## 2-Hydroxy-2-methylbutyric acid

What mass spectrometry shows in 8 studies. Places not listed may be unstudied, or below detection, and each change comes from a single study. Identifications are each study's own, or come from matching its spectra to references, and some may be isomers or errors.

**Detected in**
- blood serum (Homo sapiens) [3 studies]
- urine (Homo sapiens) [2 studies]
- feces (Mus musculus) [2 studies]
- feces (Bos taurus) [1 study]